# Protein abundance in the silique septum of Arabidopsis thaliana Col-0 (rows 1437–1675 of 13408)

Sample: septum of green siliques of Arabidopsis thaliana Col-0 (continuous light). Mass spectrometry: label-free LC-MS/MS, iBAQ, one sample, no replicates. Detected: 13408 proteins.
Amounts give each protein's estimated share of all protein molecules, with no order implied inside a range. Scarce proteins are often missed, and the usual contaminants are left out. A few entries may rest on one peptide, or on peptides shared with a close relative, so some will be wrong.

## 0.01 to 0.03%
• ABCE2 (ABC transporter E family member 2) [Q8LPJ4]
• ACT1 [AT3G53750]
• ACX3 (Acyl-coenzyme A oxidase 3, peroxisomal) [P0CZ23]
• ADK2 (Adenosine kinase 2) [Q9LZG0]
• AGT2 (Alanine--glyoxylate aminotransferase 2 homolog 1, mitochondrial) [Q940M2]
• ALDH3F1 (Aldehyde dehydrogenase family 3 member F1) [Q70E96]
• ALY2 (THO complex subunit 4B) [Q8L719]
• ANN2 (Annexin D2) [Q9XEE2]
• At1g04680 (Probable pectate lyase 1) [Q940Q1]
• At1g09310 (T31J12.3 protein) [AT1G09310]
• At1g16350 (Inosine-5'-monophosphate dehydrogenase 2) [Q9SA34]
• At1g18270 (Ketose-bisphosphate aldolase class-II family protein) [AT1G18270]
• At1g20050 (Probable 3-beta-hydroxysteroid-Delta(8),Delta(7)-isomerase) [O48962]
• At1g21670 ((thale cress) hypothetical protein) [AT1G21670]
• At1g22280 (Probable protein phosphatase 2C 9) [Q9LME4]
• At1g22410 (Phospho-2-dehydro-3-deoxyheptonate aldolase) [AT1G22410]
• At1g29660 (GDSL esterase/lipase At1g29660) [Q9C7N5]
• At1g32410 (Vacuolar protein sorting-associated protein 55 homolog) [Q9AST6]
• At1g33600 (Leucine-rich repeat (LRR) family protein) [AT1G33600]
• At1g47710 (Serpin-ZX) [Q9S7T8]
• At1g54020 (GDSL esterase/lipase At1g54020) [Q9C5N8]
• At1g65270 (ER membrane protein complex subunit 10) [AT1G65270]
• At1g75040 (Pathogenesis-related protein 5) [P28493]
• At1g76010 (Uncharacterized protein At1g76010) [AT1G76010]
• At1g76020 (Thioredoxin-like fold domain-containing protein) [AT1G76020]
• At1g77670 (At1g77670) [AT1G77670]
• At2g05540 (AT2G05540 protein) [AT2G05540]
• At2g31490 (At2g31490) [AT2G31490]
• At2g34160 (Uncharacterized protein At2g34160) [O22969]
• At2g35040 (MGS-like domain-containing protein) [AT2G35040]
• At2g39710 (Uncharacterized protein At2g39710) [AT2G39710]
• At2g40660 (Nucleic acid-binding, OB-fold-like protein) [AT2G40660]
• At2g41040 (Uncharacterized methyltransferase At2g41040, chloroplastic) [Q0WPT7]
• At2g44050 (6,7-dimethyl-8-ribityllumazine synthase, chloroplastic) [O80575]
• At3g02740 (Peptidase A1 domain-containing protein) [AT3G02740]
• At3g07570 (Cytochrome b561 and DOMON domain-containing protein At3g07570) [Q0WRW8]
• At3g07680 (Transmembrane emp24 domain-containing protein p24beta2) [Q9S7M9]
• AT3G11070
• At3g13560 (Glucan endo-1,3-beta-glucosidase 4) [Q94CD8]
• At3g14920 (Peptide N-acetyl-beta-D-glucosaminyl asparaginase amidase A N-terminal domain-containing protein) [AT3G14920]
• At3g22845 (Transmembrane emp24 domain-containing protein p24beta3) [Q9LIL4]
• At3g27570 (AT3g27570/MMJ24_12) [AT3G27570]
• At3g44620 (acid phosphatase) [AT3G44620]
• At3g52990 (Pyruvate kinase) [AT3G52990]
• At3g53980 ((thale cress) hypothetical protein) [AT3G53980]
• At3g61260 (Uncharacterized protein At3g61260) [Q9M2D8]
• AT3G61820
• At3g63095 (Tetratricopeptide repeat (TPR)-like superfamily protein) [AT3G63095]
• At4g02340 (soluble epoxide hydrolase) [AT4G02340]
• At4g21620 ((thale cress) hypothetical protein) [AT4G21620]
• At4g22670 (FAM10 family protein At4g22670) [Q93YR3]
• At4g26220 (Probable caffeoyl-CoA O-methyltransferase At4g26220) [Q9C5D7]
• At4g26790 (GDSL esterase/lipase At4g26790) [Q8VY93]
• At4g34215 (Probable carbohydrate esterase At4g34215) [Q8L9J9]
• At4g34480 (Glucan endo-1,3-beta-glucosidase 7) [Q9M069]
• AT4G38350
• At4g39150 (AT4g39150/T22F8_50) [AT4G39150]
• At5g01750 (Protein LURP-one-related 15) [Q9LZX1]
• At5g07830 (Heparanase-like protein 1) [Q9FF10]
• At5g08100 (Isoaspartyl peptidase/L-asparaginase 1) [P50287]
• At5g10730 (NAD(P)-binding domain-containing protein) [AT5G10730]
• At5g11560 (ER membrane protein complex subunit 1) [AT5G11560]
• At5g17530 (phosphoglucomutase (alpha-D-glucose-1,6-bisphosphate-dependent)) [AT5G17530]
• At5g24490 (30S ribosomal protein) [AT5G24490]
• At5g26710 (Glutamate--tRNA ligase, cytoplasmic) [O82462]
• At5g39090 (Uncharacterized protein) [AT5G39090]
• At5g53850 (Probable bifunctional methylthioribulose-1-phosphate dehydratase/enolase-phosphatase E1) [Q9FN41]
• At5g58005 (Cytochrome c oxidase, subunit Vib family protein) [AT5G58005]
• At5g64250 (Uncharacterized protein) [AT5G64250]
• At5g64400 ((thale cress) hypothetical protein) [AT5G64400]
• ATS3A (Embryo-specific protein ATS3A) [Q681K2]
• BFRUCT3 (Acid beta-fructofuranosidase 3, vacuolar) [Q43348]
• BPA1 (Binding partner of ACD11 1) [Q9LFD5]
• BSD2 (Protein BUNDLE SHEATH DEFECTIVE 2, chloroplastic) [Q9SN73]
• CCT3 (T-complex protein 1 subunit gamma) [Q84WV1]
• CCT4 (T-complex protein 1 subunit delta) [Q9LV21]
• CCT5 (T-complex protein 1 subunit epsilon) [O04450]
• CHLP (Geranylgeranyl diphosphate reductase, chloroplastic) [Q9CA67]
• CLB (Calcium-dependent lipid-binding protein) [Q9LEX1]
• CLPT1 (ATP-dependent Clp protease ATP-binding subunit CLPT1, chloroplastic) [Q93WL3]
• CP29B (RNA-binding protein CP29B, chloroplastic) [Q9ZUU4]
• CPK3 (Calcium-dependent protein kinase 3) [Q42479]
• CSLB3 (Cellulose synthase-like protein B3) [Q8RX83]
• CSLG3 (Cellulose synthase-like protein G3) [Q0WVN5]
• CSP4 (Cold shock domain-containing protein 4) [Q38896]
• CYP18-2 (Peptidyl-prolyl cis-trans isomerase CYP18-2) [Q9SIH1]
• CYP28 (Peptidyl-prolyl cis-trans isomerase CYP28, chloroplastic) [O65220]
• CYP709B1 (Cytochrome P450 709B1) [Q9ASR3]
• CYTC-2 (Cytochrome c-2) [Q9T0G2]
• DEGP8 (Protease Do-like 8, chloroplastic) [Q9LU10]
• DEK3 (DEK domain-containing chromatin-associated protein 3) [Q9SUA1]
• DHQS (3-dehydroquinate synthase, chloroplastic) [Q8VYV7]
• DIM (Delta(24)-sterol reductase) [Q39085]
• DJ1D (Protein DJ-1 homolog D) [Q9M8R4]
• DRP1E (Phragmoplastin DRP1E) [Q9FNX5]
• DSK2B (Ubiquitin domain-containing protein DSK2b) [Q9SII8]
• DSP4 (Phosphoglucan phosphatase DSP4, chloroplastic) [Q9FEB5]
• DXR (1-deoxy-D-xylulose 5-phosphate reductoisomerase, chloroplastic) [Q9XFS9]
• EBM (Mannosylglycoprotein endo-beta-mannosidase) [Q75W54]
• ECA1 (Calcium-transporting ATPase 1, endoplasmic reticulum-type) [P92939]
• ECR (Very-long-chain enoyl-CoA reductase) [Q9M2U2]
• EIF4A3 (Eukaryotic initiation factor 4A-III homolog) [Q94A52]
• ENO1 (Enolase 1, chloroplastic) [Q9C9C4]
• ERD10 (Dehydrin ERD10) [P42759]
• ETFA (Electron transfer flavoprotein subunit alpha, mitochondrial) [Q9C6I6]
• FAAH (Fatty acid amide hydrolase) [Q7XJJ7]
• FAP1 (Fatty-acid-binding protein 1) [Q9M1X2]
• FBA4 (Fructose-bisphosphate aldolase 4, cytosolic) [F4KGQ0]
• FER4 (Ferritin-4, chloroplastic) [Q9S756]
• FKBP13 (Peptidyl-prolyl cis-trans isomerase FKBP13, chloroplastic) [Q9SCY2]
• FKBP15-2 (Peptidyl-prolyl cis-trans isomerase FKBP15-2) [Q38936]
• FKBP19 (Peptidyl-prolyl cis-trans isomerase FKBP19, chloroplastic) [Q9LYR5]
• FKBP62 (Peptidyl-prolyl cis-trans isomerase FKBP62) [Q38931]
• FLK (Flowering locus K homology domain) [Q9SR13]
• FMOGS-OX5 (Flavin-containing monooxygenase FMO GS-OX5) [A8MRX0]
• FOLD4 (Bifunctional protein FolD 4, chloroplastic) [O65271]
• FTIP4 (FT-interacting protein 4) [Q9C8H3]
• GBSS1 (Granule-bound starch synthase 1, chloroplastic/amyloplastic) [Q9MAQ0]
• GDH1 (Glutamate dehydrogenase 1) [Q43314]
• GLB1 (Nitrogen regulatory protein P-II homolog) [Q9ZST4]
• GSTU13 (Glutathione S-transferase U13) [Q9FUS6]
• HCF244 (Protein HIGH CHLOROPHYLL FLUORESCENCE PHENOTYPE 244, chloroplastic) [O65502]
• HDT3 (Histone deacetylase HDT3) [Q9LZR5]
• HEMC (Porphobilinogen deaminase, chloroplastic) [Q43316]
• HEME2 (Uroporphyrinogen decarboxylase 2, chloroplastic) [O22886]
• HIPP26 (Heavy metal-associated isoprenylated plant protein 26) [Q9SZN7]
• HIR1 (Hypersensitive-induced response protein 1) [Q9FM19]
• HIR2 (Hypersensitive-induced response protein 2) [Q9CAR7]
• HNL (Alpha-hydroxynitrile lyase) [Q9LFT6]
• HOP2 (Hsp70-Hsp90 organizing protein 2) [Q5XEP2]
• HSP70-2 (Heat shock 70 kDa protein 2) [P22954]
• HSP70-7 (Heat shock 70 kDa protein 7, chloroplastic) [Q9LTX9]
• HST (Shikimate O-hydroxycinnamoyltransferase) [Q9FI78]
• IBI1 (Aspartate--tRNA ligase 2, cytoplasmic) [Q9M084]
• KAS2 (3-oxoacyl-[acyl-carrier-protein] synthase II, chloroplastic) [Q9C9P4]
• KDSB (3-deoxy-manno-octulosonate cytidylyltransferase, mitochondrial) [Q9C920]
• LACS8 (Long chain acyl-CoA synthetase 8) [Q9SJD4]
• LAP2 (Leucine aminopeptidase 2, chloroplastic) [Q944P7]
• LHCA2 (Photosystem I chlorophyll a/b-binding protein 2, chloroplastic) [Q9SYW8]
• MES16 (pFDCC methylesterase MES16) [O23512]
• MMT1 (Methionine S-methyltransferase) [Q9LTB2]
• MPC4 (Mitochondrial pyruvate carrier 4) [O49636]
• MSBP2 (Membrane steroid-binding protein 2) [Q9M2Z4]
• MSI4 (WD-40 repeat-containing protein MSI4) [O22607]
• MSR4 (Peptide methionine sulfoxide reductase A4, chloroplastic) [P54150]
• NAGK (Acetylglutamate kinase, chloroplastic) [Q9SCL7]
• NBP35 (Cytosolic Fe-S cluster assembly factor NBP35) [Q8H1Q2]
• NCL (Sodium/calcium exchanger NCL) [Q8L636]
• NDB2 (External alternative NAD(P)H-ubiquinone oxidoreductase B2, mitochondrial) [Q94BV7]
• NDPK2 (Nucleoside diphosphate kinase II, chloroplastic) [O64903]
• NMT1 (Phosphoethanolamine N-methyltransferase 1) [Q9FR44]
• NUDT3 (Nudix hydrolase 3) [Q8L831]
• OPR1 (12-oxophytodienoate reductase 1) [Q8LAH7]
• ORP3C (Oxysterol-binding protein-related protein 3C) [Q93Y40]
• OST1A (Dolichyl-diphosphooligosaccharide--protein glycosyltransferase subunit 1A) [Q9SFX3]
• OST3B (Probable dolichyl-diphosphooligosaccharide--protein glycosyltransferase subunit 3B) [Q9SYB5]
• OXP1 (5-oxoprolinase 1) [Q9FIZ7]
• PAB4 (Polyadenylate-binding protein 4) [O22173]
• PAE3 (Pectin acetylesterase 3) [O80731]
• PAI1 (N-(5'-phosphoribosyl)anthranilate isomerase 1, chloroplastic) [Q42440]
• PAT (Bifunctional aspartate aminotransferase and glutamate/aspartate-prephenate aminotransferase) [Q9SIE1]
• PBB1 (Proteasome subunit beta type-7-A) [O23710]
• PCK1 (Phosphoenolpyruvate carboxykinase (ATP) 1) [Q9T074]
• PDIL1-2 (Protein disulfide isomerase-like 1-2) [Q9SRG3]
• PER17 (Peroxidase 17) [Q9SJZ2]
• PER31 (Peroxidase 31) [Q9LHA7]
• PFP-BETA1 (Pyrophosphate--fructose 6-phosphate 1-phosphotransferase subunit beta 1) [Q8W4M5]
• PGIC (Glucose-6-phosphate isomerase, cytosolic) [P34795]
• PHB2 (Prohibitin-2, mitochondrial) [Q9ZNT7]
• PHB6 (Prohibitin-6, mitochondrial) [Q9SIL6]
• PHS1 (Alpha-glucan phosphorylase 1) [Q9LIB2]
• PK (Pyridoxal kinase) [Q8W1X2]
• PME12 (Probable pectinesterase/pectinesterase inhibitor 12) [O48711]
• PMEI6 (Pectinesterase inhibitor 6) [O22244]
• PMM (Phosphomannomutase) [O80840]
• PPD6 (PsbP domain-containing protein 6, chloroplastic) [Q9LXX5]
• PPME1 (Pectinesterase PPME1) [Q84WM7]
• PPOX2 (Protoporphyrinogen oxidase 2, chloroplastic/mitochondrial) [Q8S9J1]
• PROC1 (Pyrroline-5-carboxylate reductase) [P54904]
• PRP19B (Pre-mRNA-processing factor 19 homolog 2) [O22785]
• PSB28 (Photosystem II reaction center PSB28 protein, chloroplastic) [Q8W0Y8]
• PURA (Adenylosuccinate synthetase, chloroplastic) [Q96529]
• PVA12 (Vesicle-associated protein 1-2) [Q9SHC8]
• QPT (Nicotinate-nucleotide pyrophosphorylase [carboxylating], chloroplastic) [Q9ZU32]
• RAE1 (Protein RAE1) [Q38942]
• RHD3 (Protein ROOT HAIR DEFECTIVE 3) [P93042]
• RHM2 (Trifunctional UDP-glucose 4,6-dehydratase/UDP-4-keto-6-deoxy-D-glucose 3,5-epimerase/UDP-4-keto-L-rhamnose-reductase RHM2) [Q9LPG6]
• RICE1 (Protein RISC-INTERACTING CLEARING 3'-5' EXORIBONUCLEASE 1) [Q9SF21]
• RPL19A (Large ribosomal subunit protein eL19x) [Q9SRX2]
• RPL19C (Large ribosomal subunit protein eL19y) [P49693]
• RPS13 (Small ribosomal subunit protein uS13c) [P42732]
• RPT5A (26S proteasome regulatory subunit 6A homolog A) [Q9SEI2]
• RTM2 (Protein RESTRICTED TEV MOVEMENT 2) [Q9M670]
• RTNLB3 (Reticulon-like protein B3) [Q9SH59]
• SCPL20 (Serine carboxypeptidase-like 20) [Q8L7B2]
• SCPL24 (Serine carboxypeptidase 24) [Q9M099]
• SCPL42 (Serine carboxypeptidase-like 42) [Q9FH05]
• SCPL7 (Serine carboxypeptidase-like 7) [Q9SQX6]
• SEC23F (Protein transport protein SEC23 F) [Q8VXX0]
• SMD3B (Small nuclear ribonucleoprotein SmD3b) [Q9LM92]
• SPR1 (Protein SPIRAL1) [Q9SJW3]
• SR34 (Serine/arginine-rich-splicing factor SR34) [O22315]
• SRG1 (Protein SRG1) [Q39224]
• SSL5 (Protein STRICTOSIDINE SYNTHASE-LIKE 5) [Q9CAZ7]
• SSU1 (3-isopropylmalate dehydratase small subunit 1) [Q9ZW85]
• STL2P (SEC12-like protein 2) [Q39221]
• STR2 (Thiosulfate/3-mercaptopyruvate sulfurtransferase 2) [Q24JL3]
• THI1 (Thiamine thiazole synthase, chloroplastic) [Q38814]
• TIF3C1 (Eukaryotic translation initiation factor 3 subunit C) [O49160]
• TIF3K1 (Eukaryotic translation initiation factor 3 subunit K) [Q9SZA3]
• TIM9 (Mitochondrial import inner membrane translocase subunit TIM9) [Q9XGX9]
• TKL-2 (Transketolase-2, chloroplastic) [F4IW47]
• TS1 (Threonine synthase 1, chloroplastic) [Q9S7B5]
• TSN1 (Ribonuclease TUDOR 1) [Q8VZG7]
• TSN2 (Ribonuclease TUDOR 2) [Q9FLT0]
• TUBB9 (Tubulin beta-9 chain) [P29517]
• UBP1C (Oligouridylate-binding protein 1C) [Q9LJH8]
• UGE5 (UDP-glucose 4-epimerase 5) [Q9SN58]
• UGT71B1 (UDP-glycosyltransferase 71B1) [Q9LSY9]
• UGT73B1 (UDP-glycosyltransferase 73B1) [Q8VZE9]
• UPP (Uracil phosphoribosyltransferase, chloroplastic) [Q9M336]
• UXS2 (UDP-glucuronic acid decarboxylase 2) [Q9LZI2]
• VHA-B2 (V-type proton ATPase subunit B2) [Q9SZN1]
• VHA-F (V-type proton ATPase subunit F) [Q9ZQX4]
• VIPP1 (Membrane-associated protein VIPP1, chloroplastic) [O80796]
• WIN1 (Acetylornithine aminotransferase, chloroplastic/mitochondrial) [Q9M8M7]
• XBCP3 [AT1G09850]
• XK2 (Xylulose kinase 2) [Q949W8]
• XTH7 (Probable xyloglucan endotransglucosylase/hydrolase protein 7) [Q8LER3]
• XYN1 (Endo-1,4-beta-xylanase 1) [A0A1P8AWH8]
• XYN3 (Endo-1,4-beta-xylanase 3) [F4JG10]
• ZDS1 (Zeta-carotene desaturase, chloroplastic/chromoplastic) [Q38893]

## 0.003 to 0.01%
• At2g26730 (Probable inactive receptor kinase At2g26730) [O48788]
• CARA (Carbamoyl phosphate synthase small chain, chloroplastic) [Q9LVW7]
• CCT8 (T-complex protein 1 subunit theta) [Q94K05]
• PAO (Pheophorbide a oxygenase, chloroplastic) [Q9FYC2]
• PER21 (Peroxidase 21) [Q42580]
• SCPL25 (Serine carboxypeptidase-like 25) [Q8L9Y0]
• TPS18 (Terpenoid synthase 18) [Q9LUE2]